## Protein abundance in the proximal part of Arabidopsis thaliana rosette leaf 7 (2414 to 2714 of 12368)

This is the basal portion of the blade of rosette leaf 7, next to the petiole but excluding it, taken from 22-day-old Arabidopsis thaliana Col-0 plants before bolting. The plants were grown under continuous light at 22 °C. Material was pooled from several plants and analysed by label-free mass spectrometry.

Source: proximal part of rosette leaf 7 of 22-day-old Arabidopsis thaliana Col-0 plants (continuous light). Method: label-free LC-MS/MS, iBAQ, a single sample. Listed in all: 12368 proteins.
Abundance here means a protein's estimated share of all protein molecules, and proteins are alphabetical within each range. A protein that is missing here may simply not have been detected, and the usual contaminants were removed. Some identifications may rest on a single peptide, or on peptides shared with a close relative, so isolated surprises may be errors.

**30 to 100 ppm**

| gene name | description |
| --- | --- |
| AAE1 | Butanoate--CoA ligase AAE1 |
| ABA2 | Xanthoxin dehydrogenase |
| ABC1K8 | Protein ACTIVITY OF BC1 COMPLEX KINASE 8, chloroplastic |
| ACA8 | Calcium-transporting ATPase 8, plasma membrane-type |
| ACBP4 | Acyl-CoA-binding domain-containing protein 4 |
| AGP31 | Non-classical arabinogalactan protein 31 |
| AIR3 | Subtilisin-like protease SBT5.3 |
| AKR4C10 | Aldo-keto reductase family 4 member C10 |
| ALB3 | Inner membrane protein ALBINO3, chloroplastic |
| ALDH3I1 | Aldehyde dehydrogenase family 3 member I1, chloroplastic |
| AMC1 | Metacaspase-1 |
| AP4M | AP-4 complex subunit mu |
| APR3 | 5'-adenylylsulfate reductase 3, chloroplastic |
| ARAC5 | Rac-like GTP-binding protein ARAC5 |
| ASA1 | Anthranilate synthase alpha subunit 1, chloroplastic |
| At1g02150 | Pentatricopeptide repeat-containing protein At1g02150 |
| At1g02475 | Polyketide cyclase/dehydrase and lipid transport superfamily protein |
| At1g07700 | Thioredoxin-like 4, chloroplastic |
| At1g07750 | AT1G07750 protein |
| At1g08160 | Uncharacterized protein At1g08160 |
| AT1G20225 |  |
| At1g28600 | GDSL esterase/lipase At1g28600 |
| At1g29850 | Uncharacterized protein |
| At1g31730 | AP-4 complex subunit epsilon |
| At1g33040 | Nascent polypeptide-associated complex subunit alpha-like protein 5 |
| At1g43560 | Thioredoxin Y2, chloroplastic |
| At1g44820 | At1g44820 |
| AT1G48860 |  |
| At1g51160 | Trafficking protein particle complex subunit |
| At1g53070 | Lectin-like protein At1g53070 |
| At1g60070 | AP-1 complex subunit gamma-2 |
| At1g64650 | Molybdate-anion transporter |
| At1g64680 | At1g64680 |
| At1g70570 | Anthranilate phosphoribosyltransferase |
| At1g74640 | Alpha/beta-Hydrolases superfamily protein |
| At1g76810 | Translation initiation factor IF-2 like protein |
| At1g76870 | (thale cress) hypothetical protein |
| At1g78140 | Uncharacterized methyltransferase At1g78140, chloroplastic |
| At1g79010 | NADH dehydrogenase [ubiquinone] iron-sulfur protein 8-A, mitochondrial |
| At2g24580 | Probable sarcosine oxidase |
| At2g33220 | NADH dehydrogenase [ubiquinone] 1 alpha subcomplex subunit 13-B |
| At2g33255 | Haloacid dehalogenase-like hydrolase domain-containing protein At2g33255 |
| At2g34160 | Uncharacterized protein At2g34160 |
| At2g34310 | Uncharacterized protein |
| At2g34810 | Berberine bridge enzyme-like 16 |
| At2g35450 | Uncharacterized protein At2g35450 |
| At2g35820 | Uncharacterized protein At2g35820 |
| At2g39960 | Signal peptidase complex subunit 2 |
| At2g41040 | Uncharacterized methyltransferase At2g41040, chloroplastic |
| At2g44790 | Uclacyanin-2 |
| At2g46100 | (thale cress) hypothetical protein |
| At2g46540 | At2g46540/F11C10.23 |
| At3g03920 | Putative H/ACA ribonucleoprotein complex subunit 1-like protein 1 |
| At3g04650 | AT3g04650/F7O18_13 |
| At3g05625 | At3g05625 |
| At3g07320 | glucan endo-1,3-beta-D-glucosidase |
| At3g07670 | Rubisco methyltransferase family protein |
| At3g08943 | ARM repeat superfamily protein |
| At3g12080 | Uncharacterized protein At3g12080 |
| At3g16760 | At3g16760 |
| At3g18860 | Transducin family protein / WD-40 repeat family protein |
| At3g28760 | 3-dehydroquinate synthase |
| At3g46630 | Uncharacterized protein |
| At3g50520 | Phosphoglycerate mutase-like protein 4 |
| At3g59020 | Importin beta-like SAD2 homolog |
| AT3G61540 |  |
| At3g62110 | AT3g62110 |
| At3g62820 | Pectinesterase inhibitor domain-containing protein |
| At4g05090 | Putative 3'(2'),5'-bisphosphate nucleotidase, mitochondrial |
| AT4G169907 |  |
| At4g17470 | Alpha/beta-Hydrolases superfamily protein |
| AT4G17720 |  |
| At4g19880 | Uncharacterized protein At4g19880 |
| AT4G20760 |  |
| At4g23470 | PLAC8 family protein |
| At4g23730 | glucose-6-phosphate 1-epimerase |
| At4g27585 | Band 7 domain-containing protein |
| At4g28740 | LOW PSII ACCUMULATION-like protein |
| At4g31790 | Probable diphthine methyl ester synthase |
| At4g34150 | At4g34150 |
| At4g35360 | Pantothenate kinase |
| AT5G05520 |  |
| At5g05710 | PH domain-containing protein |
| At5g08160 | non-specific serine/threonine protein kinase |
| At5g08180 | H/ACA ribonucleoprotein complex subunit 2-like protein |
| At5g10460 | At5g10460 |
| At5g11330 | FAD-binding domain-containing protein |
| At5g11680 | Classical AGP protein |
| At5g11810 | Uncharacterized protein |
| At5g18420 | CCR4-NOT transcription complex subunit 11 |
| At5g18470 | Bulb-type lectin domain-containing protein |
| At5g23890 | AT5G23890 protein |
| At5g27390 | PsbP C-terminal domain-containing protein |
| At5g27560 | DUF1995 domain protein, putative (DUF1995) |
| At5g39080 | Uncharacterized protein |
| At5g42770 | (thale cress) hypothetical protein |
| At5g42850 | Thioredoxin-like protein Clot |
| At5g48020 | 2-oxoglutarate (2OG) and Fe(II)-dependent oxygenase superfamily protein |
| At5g48960 | HAD-superfamily hydrolase, subfamily IG, 5'-nucleotidase |
| At5g49555 | Pyridine nucleotide-disulfide oxidoreductase domain-containing protein 2 |
| At5g51010 | Rubredoxin-like superfamily protein |
| At5g56420 | F-box/FBD/LRR-repeat protein At5g56420 |
| At5g57460 | AT5G57460 protein |
| At5g61970 | Signal recognition particle subunit SRP68 |
| At5g62340 | (thale cress) hypothetical protein |
| At5g64250 | Uncharacterized protein |
| At5g65750 | 2-oxoglutarate dehydrogenase, E1 component |
| AT5G65760 |  |
| ATARFC1 |  |
| ATR1 | NADPH--cytochrome P450 reductase 1 |
| ATS3A | Embryo-specific protein ATS3A |
| ATTI6 | Defensin-like protein 197 |
| AVPL1 | Pyrophosphate-energized membrane proton pump 2 |
| B''GAMMA | Probable serine/threonine protein phosphatase 2A regulatory subunit B''gamma |
| B'KAPPA | Serine/threonine protein phosphatase 2A 57 kDa regulatory subunit B' kappa isoform |
| BAG4 | BAG family molecular chaperone regulator 4 |
| BCAT5 | Branched-chain-amino-acid aminotransferase 5, chloroplastic |
| BETAA-AD | Beta-adaptin-like protein A |
| BG3 | Probable glucan endo-1,3-beta-glucosidase BG3 |
| BGLU40 | Beta-glucosidase 40 |
| BIG5 | Brefeldin A-inhibited guanine nucleotide-exchange protein 5 |
| BRR2A | DExH-box ATP-dependent RNA helicase DExH12 |
| BSK5 | Serine/threonine-protein kinase BSK5 |
| BSL2 | Serine/threonine-protein phosphatase BSL2 |
| CAND1 | Cullin-associated NEDD8-dissociated protein 1 |
| CB5-A | Cytochrome b5 isoform A |
| CDA1 | Cytidine deaminase 1 |
| CHC1 | Clathrin heavy chain 1 |
| CLMP1 | Protein CLMP1 |
| CLPD | Chaperone protein ClpD, chloroplastic |
| CML12 | Calmodulin-like protein 12 |
| COPT6 | Copper transporter 6 |
| CRR6 | Protein CHLORORESPIRATORY REDUCTION 6, chloroplastic |
| CSP1 | Cold shock protein 1 |
| CXXS1 | Thioredoxin-like protein CXXS1 |
| CYC1-2 | Cytochrome c1 2, heme protein, mitochondrial |
| CYP18-2 | Peptidyl-prolyl cis-trans isomerase CYP18-2 |
| CYP22 | Peptidyl-prolyl cis-trans isomerase CYP22 |
| CYP71B6 | Cytochrome P450 71B6 |
| CYP84A1 | Cytochrome P450 84A1 |
| CYP97A3 | Protein LUTEIN DEFICIENT 5, chloroplastic |
| CYSTM8 | Protein CYSTEINE-RICH TRANSMEMBRANE MODULE 8 |
| D2HGDH | D-2-hydroxyglutarate dehydrogenase, mitochondrial |
| DAPB3 | Dihydrodipicolinate reductase-like protein CRR1, chloroplastic |
| DHAR2 | Glutathione S-transferase DHAR2 |
| DHDPS2 | 4-hydroxy-tetrahydrodipicolinate synthase 2, chloroplastic |
| DJA6 | Chaperone protein dnaJ A6, chloroplastic |
| ECHIA | Probable enoyl-CoA hydratase 1, peroxisomal |
| EDS1 | Protein EDS1 |
| EPSIN1 | Clathrin interactor EPSIN 1 |
| ERD6 | Sugar transporter ERD6 |
| ETFA | Electron transfer flavoprotein subunit alpha, mitochondrial |
| FAAH | Fatty acid amide hydrolase |
| FAD7 | sn-2 acyl-lipid omega-3 desaturase (ferredoxin), chloroplastic |
| FER4 | Ferritin-4, chloroplastic |
| FHY | Bifunctional riboflavin kinase/FMN phosphatase |
| FIP1 | GEM-like protein 1 |
| FLN1 | Fructokinase-like 1, chloroplastic |
| FLN2 | Fructokinase-like 2, chloroplastic |
| FOLD1 | Bifunctional protein FolD 1, mitochondrial |
| FSD2 | Superoxide dismutase [Fe] 2, chloroplastic |
| FTRA1 | Ferredoxin-thioredoxin reductase subunit A1, chloroplastic |
| GLTP1 | Glycolipid transfer protein 1 |
| GLX2-4 | Probable hydroxyacylglutathione hydrolase 2, chloroplastic |
| GPP1 | (DL)-glycerol-3-phosphatase 1, mitochondrial |
| GPX8 | Probable glutathione peroxidase 8 |
| GRP3 | Glycine-rich protein 3 |
| GRXS15 | Monothiol glutaredoxin-S15, mitochondrial |
| GRXS17 | Monothiol glutaredoxin-S17 |
| HDA14 | Histone deacetylase 14, chloroplastic |
| HDT2 | Histone deacetylase HDT2 |
| HEL | Hevein-like preproprotein |
| HEMA1 | Glutamyl-tRNA reductase 1, chloroplastic |
| HIR4 | Hypersensitive-induced response protein 4 |
| HISN6A |  |
| HOP1 | Hsp70-Hsp90 organizing protein 1 |
| HOZ | Non-canonical heme oxygenase HOZ, chloroplastic |
| HPAT1 | Hydroxyproline O-arabinosyltransferase 1 |
| HTH | Protein HOTHEAD |
| HXK2 | Hexokinase-2 |
| IAN9 | Immune-associated nucleotide-binding protein 9 |
| ILA | Protein ILITYHIA |
| IPI:F1 |  |
| IPMS1 | 2-isopropylmalate synthase 1, chloroplastic |
| ISCA | Iron-sulfur assembly protein IscA, chloroplastic |
| KLCR1 | Protein KINESIN LIGHT CHAIN-RELATED 1 |
| LEA14 | Probable desiccation-related protein LEA14 |
| LSF2 | Phosphoglucan phosphatase LSF2, chloroplastic |
| LTPG31 | Non-specific lipid transfer protein GPI-anchored 31 |
| MAGO | Protein mago nashi homolog |
| MBD10 | Methyl-CpG-binding domain-containing protein 10 |
| MCCA | Methylcrotonoyl-CoA carboxylase subunit alpha, mitochondrial |
| MDN1 | Midasin |
| MIND1 | Septum site-determining protein minD homolog, chloroplastic |
| MKK5 | Mitogen-activated protein kinase kinase 5 |
| MORF5 | Multiple organellar RNA editing factor 5, chloroplastic/mitochondrial |
| MORF8 | Multiple organellar RNA editing factor 8, chloroplastic/mitochondrial |
| MPK6 | Mitogen-activated protein kinase 6 |
| MSI4 | WD-40 repeat-containing protein MSI4 |
| MSRB5 | Peptide methionine sulfoxide reductase B5 |
| MTX1 | Mitochondrial outer membrane import complex protein METAXIN |
| NAP1;3 | Nucleosome assembly protein 1;3 |
| NCA1 | Protein NCA1 |
| NFYC1 | Nuclear transcription factor Y subunit C-1 |
| NHL10 | NDR1/HIN1-like protein 10 |
| NRPB3 | DNA-directed RNA polymerases II, IV and V subunit 3 |
| NSI | GCN5-related N-acetyltransferase 2, chloroplastic |
| NUCL1 | Nucleolin 1 |
| NUDT2 | Nudix hydrolase 2 |
| OEP80 | Outer envelope protein 80, chloroplastic |
| ORLIKE | Protein ORANGE-LIKE, chloroplastic |
| P4H5 | Prolyl 4-hydroxylase 5 |
| PAE3 | Pectin acetylesterase 3 |
| PAO | Pheophorbide a oxygenase, chloroplastic |
| PAPP5 | Serine/threonine-protein phosphatase 5 |
| PDAT1 | Phospholipid:diacylglycerol acyltransferase 1 |
| PDCB4 | PLASMODESMATA CALLOSE-BINDING PROTEIN 4 |
| PDIL1-6 | Protein disulfide isomerase-like 1-6 |
| PDK | [Pyruvate dehydrogenase (acetyl-transferring)] kinase, mitochondrial |
| PDLP3 | Plasmodesmata-located protein 3 |
| PEX22 | Peroxisome biogenesis protein 22 |
| PFD2 | Prefoldin subunit 2 |
| PFK1 | ATP-dependent 6-phosphofructokinase 1 |
| PH1 | Pleckstrin homology domain-containing protein 1 |
| PIP2-3 | Aquaporin PIP2-3 |
| PMK | Phosphomevalonate kinase, peroxisomal |
| PNSB4 | Photosynthetic NDH subunit of subcomplex B 4, chloroplastic |
| PP2AA3 | Serine/threonine-protein phosphatase 2A 65 kDa regulatory subunit A gamma isoform |
| PSA2 | Protein PHOTOSYSTEM I ASSEMBLY 2, chloroplastic |
| PSL4 | Glucosidase 2 subunit beta |
| PSRP5 | Large ribosomal subunit protein cL37 |
| PTAC6 | PLASTID TRANSCRIPTIONALLY ACTIVE protein 6, chloroplastic |
| PTEN2A | Phosphatidylinositol 3,4,5-trisphosphate 3-phosphatase and protein-tyrosine-phosphatase PTEN2A |
| PUMP5 | Mitochondrial uncoupling protein 5 |
| PUR3 | Phosphoribosylglycinamide formyltransferase, chloroplastic |
| PUR7 | Phosphoribosylaminoimidazole-succinocarboxamide synthase, chloroplastic |
| PUX4 | Plant UBX domain-containing protein 4 |
| PVA12 | Vesicle-associated protein 1-2 |
| PXG3 | Probable peroxygenase 3 |
| PYD2 | Dihydropyrimidinase |
| QCR6-1 | Cytochrome b-c1 complex subunit 6-1, mitochondrial |
| QS | Quinolinate synthase, chloroplastic |
| RABB1B | Ras-related protein RABB1b |
| RAE1 | Protein RAE1 |
| RANBP1B | Ran-binding protein 1 homolog b |
| RD19A | Cysteine protease RD19A |
| RGP1 | UDP-arabinopyranose mutase 1 |
| RIBA1 | Bifunctional riboflavin biosynthesis protein RIBA 1, chloroplastic |
| RIBA3 | Monofunctional riboflavin biosynthesis protein RIBA 3, chloroplastic |
| RPL7D | Large ribosomal subunit protein uL30w |
| rpoC1 | DNA-directed RNA polymerase subunit beta' |
| RPS15AD | Small ribosomal subunit protein uS8x |
| RPS15D | Small ribosomal subunit protein uS19x |
| RPS21B | Small ribosomal subunit protein eS21z |
| RPS25B | Small ribosomal subunit protein eS25y |
| RPT2 | Root phototropism protein 2 |
| RZ1A | Glycine-rich RNA-binding protein RZ1A |
| S-ACP-DES1 | Stearoyl-[acyl-carrier-protein] 9-desaturase 1, chloroplastic |
| SBE2.1 | 1,4-alpha-glucan-branching enzyme 2-1, chloroplastic/amyloplastic |
| SCPL42 | Serine carboxypeptidase-like 42 |
| SDP6 | Glycerol-3-phosphate dehydrogenase SDP6, mitochondrial |
| SEC8 | Exocyst complex component SEC8 |
| SG1 | protein SLOW GREEN 1, chloroplastic |
| SH3P2 | SH3 domain-containing protein 2 |
| SHM2 | Serine hydroxymethyltransferase 2, mitochondrial |
| SIRB | Sirohydrochlorin ferrochelatase, chloroplastic |
| SKL2 | Probable inactive shikimate kinase like 2, chloroplastic |
| SKP1B | SKP1-like protein 1B |
| SOBIR1 | Leucine-rich repeat receptor-like serine/threonine/tyrosine-protein kinase SOBIR1 |
| SPPA | Serine protease SPPA, chloroplastic |
| SQD2 | Sulfoquinovosyl transferase SQD2 |
| SSL9 | Protein STRICTOSIDINE SYNTHASE-LIKE 9 |
| STL2P | SEC12-like protein 2 |
| STR4A | Rhodanese-like domain-containing protein 4A, chloroplastic |
| SUC2 | Sucrose transport protein SUC2 |
| SYP22 | Syntaxin-22 |
| TIC32 | Short-chain dehydrogenase TIC 32, chloroplastic |
| TIM13 | Mitochondrial import inner membrane translocase subunit TIM13 |
| TIM44-2 | Mitochondrial import inner membrane translocase subunit TIM44-2 |
| TMN7 | Transmembrane 9 superfamily member 7 |
| TOL1 | TOM1-like protein 1 |
| TPK1 | Thiamine pyrophosphokinase 1 |
| TPLATE | Protein TPLATE |
| TPPI | Probable trehalose-phosphate phosphatase I |
| TRPA1 | Tryptophan synthase alpha chain |
| TUBB7 | Tubulin beta-7 chain |
| UBP1B | Oligouridylate-binding protein 1B |
| UGD3 | UDP-glucose 6-dehydrogenase 3 |
| UGT71C4 | Flavonol 3-O-glucosyltransferase UGT71C4 |
| UGT92A1 | UDP-glycosyltransferase 92A1 |
| VAMP726 | Putative vesicle-associated membrane protein 726 |
| VCS | Enhancer of mRNA-decapping protein 4 |
| VPS26B | Vacuolar protein sorting-associated protein 26B |
| VPS32.2 | Vacuolar protein sorting-associated protein 32 homolog 2 |
| VTE4 | Tocopherol O-methyltransferase, chloroplastic |
| WHY1 | Single-stranded DNA-binding protein WHY1, chloroplastic |
| WPP2 | WPP domain-containing protein 2 |
| XBCP3 |  |
| XPO1 | Protein EXPORTIN 1A |
| XPT | Xylulose 5-phosphate/phosphate translocator, chloroplastic |
| ZFN1 | Zinc finger CCCH domain-containing protein 33 |